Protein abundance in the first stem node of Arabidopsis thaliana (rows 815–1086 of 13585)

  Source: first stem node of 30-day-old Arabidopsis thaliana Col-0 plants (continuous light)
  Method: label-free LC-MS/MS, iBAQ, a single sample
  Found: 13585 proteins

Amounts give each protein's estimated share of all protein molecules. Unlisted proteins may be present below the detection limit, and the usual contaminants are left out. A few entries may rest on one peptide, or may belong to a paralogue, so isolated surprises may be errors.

  QCR7-1 – Cytochrome b-c1 complex subunit 7-1, mitochondrial [Q9SUU5] | 0.024%
  XTH32 – Probable xyloglucan endotransglucosylase/hydrolase protein 32 [Q9SJL9] | 0.024%
  GLO2 – Glycolate oxidase 2 [Q9LRS0] | 0.024%
  VAMP721 – Vesicle-associated membrane protein 721 [Q9ZTW3] | 0.024%
  DMP2 – Protein DMP2 [Q9LVF1] | 0.024%
  MUR1 – GDP-mannose 4,6 dehydratase 2 [P93031] | 0.024%
  FKBP62 – Peptidyl-prolyl cis-trans isomerase FKBP62 [Q38931] | 0.024%
  At1g64710 – Alcohol dehydrogenase-like 4 [Q8VZ49] | 0.024%
  PP2A4 – Serine/threonine-protein phosphatase PP2A-4 catalytic subunit [P48578] | 0.024%
  CPX1 – Coproporphyrinogen-III oxidase 1, chloroplastic [Q9LR75] | 0.024%
  ACR11 – ACT domain-containing protein ACR11 [Q9FZ47] | 0.024%
  CCT8 – T-complex protein 1 subunit theta [Q94K05] | 0.024%
  AIR12 – Auxin-induced in root cultures protein 12 [Q94BT2] | 0.024%
  At5g14910 – AT5g14910/F2G14_30 [AT5G14910] | 0.024%
  AT2G30200 | 0.024%
  BFRUCT4 – Acid beta-fructofuranosidase 4, vacuolar [Q39041] | 0.023%
  At1g12010 – 1-aminocyclopropane-1-carboxylate oxidase 3 [O65378] | 0.023%
  DHS1 – Phospho-2-dehydro-3-deoxyheptonate aldolase 1, chloroplastic [P29976] | 0.023%
  At2g21160 – Translocon-associated protein subunit alpha [P45434] | 0.023%
  SSU2 – 3-isopropylmalate dehydratase small subunit 2 [Q9ZW84] | 0.023%
  ARD3 – Acireductone dioxygenase 3 [Q8W108] | 0.023%
  ALDH3H1 – Aldehyde dehydrogenase family 3 member H1 [Q70DU8] | 0.023%
  UBA1 – Ubiquitin-activating enzyme E1 1 [P93028] | 0.023%
  LEA14 – Probable desiccation-related protein LEA14 [O03983] | 0.023%
  DAPF – Diaminopimelate epimerase, chloroplastic [Q9LFG2] | 0.023%
  CYP19-3 – Peptidyl-prolyl cis-trans isomerase CYP19-3 [Q38867] | 0.023%
  At4g13360 – 3-hydroxyisobutyryl-CoA hydrolase-like protein 3, mitochondrial [Q9T0K7] | 0.023%
  TPP2 – Tripeptidyl-peptidase 2 [F4JVN6] | 0.023%
  NAD-ME2 – NAD-dependent malic enzyme 2, mitochondrial [Q8L7K9] | 0.023%
  LOG8 – Cytokinin riboside 5'-monophosphate phosphoribohydrolase LOG8 [Q84MC2] | 0.023%
  At5g21105 – L-ascorbate oxidase [AT5G21105] | 0.023%
  CCR1 – Cinnamoyl-CoA reductase 1 [Q9S9N9] | 0.023%
  RFNR1 – Ferredoxin--NADP reductase, root isozyme 1, chloroplastic [Q9M0V6] | 0.023%
  RPL3A – Large ribosomal subunit protein uL3c [Q9SKX4] | 0.023%
  SUS1 – Sucrose synthase 1 [P49040] | 0.023%
  PAC1 – Proteasome subunit alpha type-4-A [O81148] | 0.023%
  TS1 – Threonine synthase 1, chloroplastic [Q9S7B5] | 0.023%
  RPT3 – 26S proteasome regulatory subunit 6B homolog [Q9SEI4] | 0.023%
  KLCR1 – Protein KINESIN LIGHT CHAIN-RELATED 1 [O81629] | 0.023%
  RER4 – Protein RETICULATA-RELATED 4, chloroplastic [Q94CJ5] | 0.023%
  At5g40020 – Thaumatin-like protein [AT5G40020] | 0.023%
  ACR12 – ACT domain-containing protein ACR12 [Q9LZ23] | 0.023%
  PFP-ALPHA2 – Pyrophosphate--fructose 6-phosphate 1-phosphotransferase subunit alpha 2 [Q9C9K3] | 0.023%
  GRXC4 – Glutaredoxin-C4 [Q8LFQ6] | 0.023%
  AT5G16660 | 0.023%
  At4g36195 – Prolyl carboxypeptidase like protein [AT4G36195] | 0.023%
  At5g09550 – Guanosine nucleotide diphosphate dissociation inhibitor At5g09550 [Q9LXC0] | 0.023%
  GSTL3 – Glutathione S-transferase L3 [Q9LZ06] | 0.023%
  AGAL3 – Alpha-galactosidase 3 [Q8VXZ7] | 0.023%
  CYP38 – Peptidyl-prolyl cis-trans isomerase CYP38, chloroplastic [Q9SSA5] | 0.023%
  CPK3 – Calcium-dependent protein kinase 3 [Q42479] | 0.023%
  HACL – 2-hydroxyacyl-CoA lyase [Q9LF46] | 0.023%
  EMB2360 – Glutathione reductase, chloroplastic [P42770] | 0.022%
  At5g39410 – Probable mitochondrial saccharopine dehydrogenase-like oxidoreductase At5g39410 [Q8LGI2] | 0.022%
  HST – Shikimate O-hydroxycinnamoyltransferase [Q9FI78] | 0.022%
  PDIL2-3 – Protein disulfide-isomerase 2-3 [O48773] | 0.022%
  SUMO1 – Small ubiquitin-related modifier 1 [P55852] | 0.022%
  LHCB2.2 – Chlorophyll a-b binding protein 2.2, chloroplastic [Q9S7J7] | 0.022%
  RBG8 – Glycine-rich RNA-binding protein 8 [Q03251] | 0.022%
  PKP1 – Plastidial pyruvate kinase 1, chloroplastic [Q9LIK0] | 0.022%
  OST48 – Dolichyl-diphosphooligosaccharide--protein glycosyltransferase 48 kDa subunit [Q944K2] | 0.022%
  RPN6 – 26S proteasome non-ATPase regulatory subunit 11 homolog [Q9LP45] | 0.022%
  PIN1 – Peptidyl-prolyl cis-trans isomerase Pin1 [Q9SL42] | 0.022%
  ACT1 [AT3G53750] | 0.022%
  At5g06290 – 2-Cys peroxiredoxin BAS1-like, chloroplastic [Q9C5R8] | 0.022%
  GAMMACA1 – Gamma carbonic anhydrase 1, mitochondrial [Q9FWR5] | 0.022%
  CYC1-1 – Cytochrome c1 1, heme protein, mitochondrial [Q9LK29] | 0.022%
  CAC3 – Acetyl-coenzyme A carboxylase carboxyl transferase subunit alpha, chloroplastic [Q9LD43] | 0.022%
  PBB1 – Proteasome subunit beta type-7-A [O23710] | 0.022%
  accD – Acetyl-coenzyme A carboxylase carboxyl transferase subunit beta, chloroplastic [P56765] | 0.022%
  HSP90-5 – Heat shock protein 90-5, chloroplastic [Q9SIF2] | 0.022%
  PDCB4 – PLASMODESMATA CALLOSE-BINDING PROTEIN 4 [Q93V72] | 0.022%
  HSP70-10 – Heat shock 70 kDa protein 10, mitochondrial [Q9LDZ0] | 0.022%
  PYRE-F – Uridine 5'-monophosphate synthase [Q42586] | 0.022%
  DHAD – Dihydroxy-acid dehydratase, chloroplastic [Q9LIR4] | 0.022%
  RPT1A – 26S proteasome regulatory subunit 7 homolog A [Q9SSB5] | 0.022%
  DRP1A – Phragmoplastin DRP1A [P42697] | 0.022%
  DJ1B – Protein DJ-1 homolog B [Q9MAH3] | 0.022%
  GSTF6 – Glutathione S-transferase F6 [P42760] | 0.022%
  At2g32520 – Alpha/beta-Hydrolases superfamily protein [AT2G32520] | 0.022%
  FIB1 – rRNA 2'-O-methyltransferase fibrillarin 1 [Q9FEF8] | 0.022%
  ATTI6 – Defensin-like protein 197 [O22869] | 0.022%
  RPS10B – Small ribosomal subunit protein eS10y [Q9FFS8] | 0.022%
  At1g23130 – At1g23130/T26J12_10 [AT1G23130] | 0.022%
  HPR2 – Glyoxylate/hydroxypyruvate reductase A HPR2 [Q9CA90] | 0.022%
  CCT3 – T-complex protein 1 subunit gamma [Q84WV1] | 0.022%
  At1g04680 – Probable pectate lyase 1 [Q940Q1] | 0.022%
  RBP45C – Polyadenylate-binding protein RBP45C [Q93W34] | 0.022%
  AAC2 – ADP,ATP carrier protein 2, mitochondrial [P40941] | 0.022%
  GAPA2 – Glyceraldehyde-3-phosphate dehydrogenase GAPA2, chloroplastic [Q9LPW0] | 0.021%
  BCCP1 – Biotin carboxyl carrier protein of acetyl-CoA carboxylase 1, chloroplastic [Q42533] | 0.021%
  FLA1 – Fasciclin-like arabinogalactan protein 1 [Q9FM65] | 0.021%
  At2g24420 – AT2G24420 protein [AT2G24420] | 0.021%
  CARB – Carbamoyl phosphate synthase arginine-specific large chain, chloroplastic [Q42601] | 0.021%
  FTRC – Ferredoxin-thioredoxin reductase catalytic chain, chloroplastic [Q9SJ89] | 0.021%
  TUBB9 – Tubulin beta-9 chain [P29517] | 0.021%
  CPEFG – Elongation factor G, chloroplastic [Q9SI75] | 0.021%
  CYTB5-C – Cytochrome B5 isoform C [Q9ZNV4] | 0.021%
  GLT1 – Glutamate synthase 1 [NADH], chloroplastic [Q9LV03] | 0.021%
  At3g07230 – Wound-induced basic protein [AT3G07230] | 0.021%
  AT5G14030 | 0.021%
  PYD1 – Dihydropyrimidine dehydrogenase (NADP(+)), chloroplastic [Q9LVI9] | 0.021%
  GLN1-4 – Glutamine synthetase cytosolic isozyme 1-4 [Q9FMD9] | 0.021%
  GSH2 – Glutathione synthetase, chloroplastic [P46416] | 0.021%
  DHS2 – Phospho-2-dehydro-3-deoxyheptonate aldolase 2, chloroplastic [Q00218] | 0.021%
  CHLM – Magnesium protoporphyrin IX methyltransferase, chloroplastic [Q9SW18] | 0.021%
  CCT4 – T-complex protein 1 subunit delta [Q9LV21] | 0.021%
  GDPDL1 – Glycerophosphodiester phosphodiesterase GDPDL1 [Q7Y208] | 0.021%
  At3g62110 – AT3g62110 [AT3G62110] | 0.021%
  FER1 – Ferritin-1, chloroplastic [Q39101] | 0.021%
  XCP2 – Cysteine protease XCP2 [Q9LM66] | 0.021%
  At4g31460 – Large ribosomal subunit protein bL28m [AT4G31460] | 0.021%
  ARL8A – ADP-ribosylation factor-like protein 8a [Q8VY57] | 0.021%
  FRO1 – NADH dehydrogenase [ubiquinone] iron-sulfur protein 4, mitochondrial [Q9FJW4] | 0.021%
  At1g70730 – Probable phosphoglucomutase, cytoplasmic 2 [Q9SGC1] | 0.021%
  EMB3004 – Bifunctional 3-dehydroquinate dehydratase/shikimate dehydrogenase, chloroplastic [Q9SQT8] | 0.021%
  SDRA – Short-chain dehydrogenase/reductase SDRA [Q9S9W2] | 0.021%
  NAD-ME1 – NAD-dependent malic enzyme 1, mitochondrial [Q9SIU0] | 0.021%
  PIP2-4 – Probable aquaporin PIP2-4 [Q9FF53] | 0.021%
  UBC2 – Ubiquitin-conjugating enzyme E2 2 [P42745] | 0.021%
  At5g06060 – Tropinone reductase homolog At5g06060 [Q9LHT0] | 0.021%
  UP3 – Stress-response A/B barrel domain-containing protein UP3 [Q9SIP1] | 0.021%
  PSB28 – Photosystem II reaction center PSB28 protein, chloroplastic [Q8W0Y8] | 0.021%
  PAP2 – Probable plastid-lipid-associated protein 2, chloroplastic [O49629] | 0.021%
  BAG7 – BAG family molecular chaperone regulator 7 [Q9LVA0] | 0.021%
  AT5G56350 | 0.021%
  rps4 – Small ribosomal subunit protein uS4c [P56799] | 0.021%
  At5g38980 – At5g38980 [AT5G38980] | 0.021%
  At4g21580 – Enoyl reductase (ER) domain-containing protein [AT4G21580] | 0.021%
  NAD7 – NADH dehydrogenase [ubiquinone] iron-sulfur protein 2 [P93306] | 0.021%
  OTC – Ornithine transcarbamylase, chloroplastic [O50039] | 0.021%
  AT3G52230 | 0.021%
  At3g16850 – Pectin lyase-like superfamily protein [AT3G16850] | 0.021%
  PBC1 – Proteasome subunit beta type-3-A [Q9XI05] | 0.021%
  At1g67280 – Probable lactoylglutathione lyase, chloroplastic [Q8W593] | 0.021%
  RCCR – Red chlorophyll catabolite reductase, chloroplastic [Q8LDU4] | 0.021%
  At2g32240 – At2g32240/F22D22.1 [AT2G32240] | 0.02%
  At5g11420 – BIIDXI-like protein At5g11420 [Q9LYE7] | 0.02%
  STR1 – Thiosulfate/3-mercaptopyruvate sulfurtransferase 1, mitochondrial [O64530] | 0.02%
  At2g34810 – Berberine bridge enzyme-like 16 [O64745] | 0.02%
  SMD1B – Small nuclear ribonucleoprotein SmD1b [Q9SY09] | 0.02%
  LTPG31 – Non-specific lipid transfer protein GPI-anchored 31 [Q8VYI9] | 0.02%
  PLDDELTA – Phospholipase D delta [Q9C5Y0] | 0.02%
  PPC1 – Phosphoenolpyruvate carboxylase 1 [Q9MAH0] | 0.02%
  SDH5 – Succinate dehydrogenase subunit 5, mitochondrial [Q9SX77] | 0.02%
  AIM1 – Peroxisomal fatty acid beta-oxidation multifunctional protein AIM1 [Q9ZPI6] | 0.02%
  ATSEH [AT2G26740] | 0.02%
  GRXS12 – Monothiol glutaredoxin-S12, chloroplastic [Q8LBS4] | 0.02%
  MSBP1 – Membrane steroid-binding protein 1 [Q9XFM6] | 0.02%
  VHA-H – V-type proton ATPase subunit H [Q9LX65] | 0.02%
  CHLP – Geranylgeranyl diphosphate reductase, chloroplastic [Q9CA67] | 0.02%
  At5g24490 – 30S ribosomal protein [AT5G24490] | 0.02%
  AT1G15140 | 0.02%
  LTA2 – Dihydrolipoyllysine-residue acetyltransferase component 4 of pyruvate dehydrogenase complex, chloroplastic [Q9SQI8] | 0.02%
  RPS1 – Small ribosomal subunit protein bS1c [Q93VC7] | 0.02%
  RBP45B – Polyadenylate-binding protein RBP45B [Q9SAB3] | 0.02%
  VHA-D – V-type proton ATPase subunit D [Q9XGM1] | 0.02%
  ENH1 [AT5G17170] | 0.02%
  RPL32B – Large ribosomal subunit protein eL32y [Q9FHG2] | 0.02%
  CYP79F1 – Dihomomethionine N-hydroxylase [Q949U1] | 0.02%
  DEGP1 – Protease Do-like 1, chloroplastic [O22609] | 0.02%
  At4g22670 – FAM10 family protein At4g22670 [Q93YR3] | 0.02%
  RLP29 – Receptor like protein 29 [Q9SJH6] | 0.02%
  At3g49470 – Nascent polypeptide-associated complex subunit alpha-like protein 2 [Q94JX9] | 0.02%
  PKP2 – Plastidial pyruvate kinase 2 [Q9FLW9] | 0.02%
  PME61 – Probable pectinesterase/pectinesterase inhibitor 61 [Q9FK05] | 0.02%
  BCAT3 – Branched-chain-amino-acid aminotransferase 3, chloroplastic [Q9M401] | 0.02%
  At3g02730 – Thioredoxin F1, chloroplastic [Q9XFH8] | 0.02%
  CAD4 – Cinnamyl alcohol dehydrogenase 4 [P48523] | 0.02%
  CATHB2 – Cathepsin B-like protease 2 [Q93VC9] | 0.02%
  ENODL17 – Early nodulin-like protein 17 [Q39131] | 0.02%
  NSF – Vesicle-fusing ATPase [Q9M0Y8] | 0.02%
  At2g44920 – Thylakoid lumenal 15 kDa protein 1, chloroplastic [O22160] | 0.02%
  UGT72B1 – UDP-glycosyltransferase 72B1 [Q9M156] | 0.02%
  At1g75680 – Endoglucanase 10 [Q8LCP6] | 0.02%
  At4g28440 – Uncharacterized protein At4g28440 [O49453] | 0.02%
  DRP2B – Dynamin-2B [Q9LQ55] | 0.019%
  PAP3 – Probable plastid-lipid-associated protein 3, chloroplastic [O82291] | 0.019%
  PHS2 – Alpha-glucan phosphorylase 2, cytosolic [Q9SD76] | 0.019%
  SAG13 – Senescence-associated protein 13 [Q9ZW18] | 0.019%
  PCNA – Proliferating cellular nuclear antigen 1 [Q9M7Q7] | 0.019%
  RPL15 – Large ribosomal subunit protein uL15c [P25873] | 0.019%
  SOT17 – Cytosolic sulfotransferase 17 [Q9FZ80] | 0.019%
  At4g31340 – Uncharacterized protein At4g31340 [AT4G31340] | 0.019%
  PER23 – Peroxidase 23 [O80912] | 0.019%
  AT1G64370 | 0.019%
  At1g30630 – Coatomer subunit epsilon-1 [Q9SA78] | 0.019%
  ECR – Very-long-chain enoyl-CoA reductase [Q9M2U2] | 0.019%
  UEV1D – Ubiquitin-conjugating enzyme E2 variant 1D [Q9SVD7] | 0.019%
  FUM2 – Fumarate hydratase 2 [Q9FI53] | 0.019%
  VPS29 – Vacuolar protein sorting-associated protein 29 [Q9STT2] | 0.019%
  At3g51000 – soluble epoxide hydrolase [AT3G51000] | 0.019%
  PYR1 – Abscisic acid receptor PYR1 [O49686] | 0.019%
  GAL1 – Galactokinase [Q9SEE5] | 0.019%
  ASP3 – Aspartate aminotransferase 3, chloroplastic [P46644] | 0.019%
  AIP1-2 – Actin-interacting protein 1-2 [Q9LV35] | 0.019%
  AKR2A – Ankyrin repeat domain-containing protein 2A [Q9SAR5] | 0.019%
  HIR2 – Hypersensitive-induced response protein 2 [Q9CAR7] | 0.019%
  At3g03270 – (thale cress) hypothetical protein [AT3G03270] | 0.019%
  NLP3 – Omega-amidase, chloroplastic [Q8RUF8] | 0.019%
  At2g27730 – Uncharacterized protein At2g27730, mitochondrial [Q9ZUX4] | 0.019%
  PTP1 – Protein-tyrosine-phosphatase PTP1 [O82656] | 0.019%
  At2g30620 – Histone H1.2 [P26569] | 0.019%
  LIGB – Extradiol ring-cleavage dioxygenase [Q949R4] | 0.019%
  PVA11 – Vesicle-associated protein 1-1 [Q8VZ95] | 0.019%
  RPS17 – Small ribosomal subunit protein uS17c [P16180] | 0.019%
  SOT16 – Cytosolic sulfotransferase 16 [Q9C9D0] | 0.019%
  AT5G60160 | 0.019%
  NRP1 – NAP1-related protein 1 [Q9CA59] | 0.019%
  CAD9 – Probable cinnamyl alcohol dehydrogenase 9 [P42734] | 0.019%
  FUM1 – Fumarate hydratase 1, mitochondrial [P93033] | 0.019%
  GPX2 – Probable glutathione peroxidase 2 [O04922] | 0.019%
  PAP1 – Probable plastid-lipid-associated protein 1, chloroplastic [O81439] | 0.019%
  AT1G74910 | 0.019%
  RPL21 – Large ribosomal subunit protein bL21c [P51412] | 0.019%
  RPL11 – Large ribosomal subunit protein uL11c [Q9MAP3] | 0.019%
  PER37 – Peroxidase 37 [Q9LDN9] | 0.019%
  At5g02560 – Probable histone H2A.4 [Q9LZ46] | 0.019%
  KOR – Endoglucanase 25 [Q38890] | 0.018%
  RPN1A – 26S proteasome non-ATPase regulatory subunit 2 homolog A [Q9SIV2] | 0.018%
  RPN2 – Dolichyl-diphosphooligosaccharide--protein glycosyltransferase subunit 2 [Q93Z16] | 0.018%
  At3g05900 – Uncharacterized protein [AT3G05900] | 0.018%
  RPL27C – Large ribosomal subunit protein eL27x [P51419] | 0.018%
  At5g12940 – Leucine-rich repeat-containing N-terminal plant-type domain-containing protein [AT5G12940] | 0.018%
  RPL13AB – Large ribosomal subunit protein uL13y [Q9LRX8] | 0.018%
  LTPG13 – Non-specific lipid transfer protein GPI-anchored 13 [O64864] | 0.018%
  RBG5 – Glycine-rich RNA-binding protein 5, mitochondrial [Q9C909] | 0.018%
  At4g17830 – Acetylornithine deacetylase [Q9C5C4] | 0.018%
  RPL18B – Large ribosomal subunit protein eL18y [P42791] | 0.018%
  RPN10 – 26S proteasome non-ATPase regulatory subunit 4 homolog [P55034] | 0.018%
  NAD9 – NADH dehydrogenase [ubiquinone] iron-sulfur protein 3 [Q95748] | 0.018%
  APM1 – Aminopeptidase M1 [Q8VZH2] | 0.018%
  RABC1 – Ras-related protein RABC1 [O23657] | 0.018%
  At5g11770 – NADH dehydrogenase [ubiquinone] iron-sulfur protein 7, mitochondrial [Q42577] | 0.018%
  BXL1 – Beta-D-xylosidase 1 [Q9FGY1] | 0.018%
  FLA9 – Fasciclin-like arabinogalactan protein 9 [Q9ZWA8] | 0.018%
  At5g53140 – Probable protein phosphatase 2C 76 [Q94AT1] | 0.018%
  APX3 – L-ascorbate peroxidase 3 [Q42564] | 0.018%
  VHA-d2 – V-type proton ATPase subunit d2 [Q9LHA4] | 0.018%
  CCT6B – T-complex protein 1 subunit zeta 2 [Q8L7N0] | 0.018%
  RTNLB3 – Reticulon-like protein B3 [Q9SH59] | 0.018%
  MSRB2 – Peptide methionine sulfoxide reductase B2, chloroplastic [Q9C5C8] | 0.018%
  At5g01650 – Tautomerase/MIF superfamily protein [AT5G01650] | 0.018%
  At1g71500 – Uncharacterized protein At1g71500 [AT1G71500] | 0.018%
  RPL34A – Large ribosomal subunit protein eL34z [Q42351] | 0.018%
  NIFS1 – Cysteine desulfurase, mitochondrial [O49543] | 0.018%
  WSD9 – Wax ester synthase/diacylglycerol acyltransferase 9 [Q9FK89] | 0.018%
  PURA – Adenylosuccinate synthetase, chloroplastic [Q96529] | 0.018%
  TGG3 – Putative myrosinase 3 [Q3E8E5] | 0.018%
  PGI1 – Glucose-6-phosphate isomerase 1, chloroplastic [Q8H103] | 0.018%
  GRF3 – 14-3-3-like protein GF14 psi [P42644] | 0.018%
  XYN3 – Endo-1,4-beta-xylanase 3 [F4JG10] | 0.018%
  At1g51650 – ATP synthase subunit epsilon, mitochondrial [Q96253] | 0.018%
  At1g20050 – Probable 3-beta-hydroxysteroid-Delta(8),Delta(7)-isomerase [O48962] | 0.018%
  At4g31140 – Glucan endo-1,3-beta-glucosidase 5 [Q9M088] | 0.018%
  At1g29470 – Probable methyltransferase PMT24 [Q6NPR7] | 0.018%
  At1g77710 – Ubiquitin-fold modifier 1 [Q9CA23] | 0.018%
  ADF3 – Actin-depolymerizing factor 3 [Q9ZSK4] | 0.018%
  TSN1 – Ribonuclease TUDOR 1 [Q8VZG7] | 0.018%
  CGS1 – Cystathionine gamma-synthase 1, chloroplastic [P55217] | 0.017%
  IMPA2 – Importin subunit alpha-2 [F4JL11] | 0.017%
  SCP2 – Sterol carrier protein 2 [Q9FMN0] | 0.017%
  TOM40-1 – Mitochondrial import receptor subunit TOM40-1 [Q9LHE5] | 0.017%
  ATTI3 – Defensin-like protein 194 [O22867] | 0.017%
  At1g42960 – Inner membrane localized protein [AT1G42960] | 0.017%
  At3g01520 – Universal stress protein A-like protein [Q8LGG8] | 0.017%
  NCL – Sodium/calcium exchanger NCL [Q8L636] | 0.017%
  SCPL49 – Serine carboxypeptidase-like 49 [P32826] | 0.017%
  rpl16 – Large ribosomal subunit protein uL16c [P56793] | 0.017%
  RABD2B – Ras-related protein RABD2b [Q9FPJ4] | 0.017%
  RPL27 – Large ribosomal subunit protein bL27c [Q9FLN4] | 0.017%
  LTA3 – Dihydrolipoyllysine-residue acetyltransferase component 1 of pyruvate dehydrogenase complex, mitochondrial [Q0WQF7] | 0.017%